# Plasma metabolites in C57BL/6J mice switched from a MASLD-inducing diet to a control diet versus kept on it

Mice were fed the LIDPAD diet for 8 weeks to induce metabolic dysfunction-associated steatotic liver disease (MASLD). One group was then switched to a control diet for 4 weeks. It is compared with mice that stayed on LIDPAD for the full 12 weeks and received sham injections in the last 4 weeks. Plasma metabolites were profiled by untargeted reversed-phase LC-MS/MS.

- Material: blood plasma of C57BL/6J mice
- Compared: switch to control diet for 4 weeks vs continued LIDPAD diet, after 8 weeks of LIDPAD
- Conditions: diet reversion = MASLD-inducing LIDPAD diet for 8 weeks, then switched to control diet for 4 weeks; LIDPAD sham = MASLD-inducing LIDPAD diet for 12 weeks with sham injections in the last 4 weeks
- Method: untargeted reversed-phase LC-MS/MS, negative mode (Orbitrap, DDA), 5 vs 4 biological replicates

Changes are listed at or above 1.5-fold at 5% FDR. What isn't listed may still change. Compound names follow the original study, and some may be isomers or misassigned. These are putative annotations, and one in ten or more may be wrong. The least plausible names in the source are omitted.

Of 45 compounds compared, none was higher and 1 lower in “diet reversion” than in “LIDPAD sham”.

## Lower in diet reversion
compound,fold
LPE 18:1,2.5x

The oleoyl lysophosphatidylethanolamine LPE 18:1 is lower after diet reversion. Its level in reverted mice resembles that of mice kept on the control diet throughout.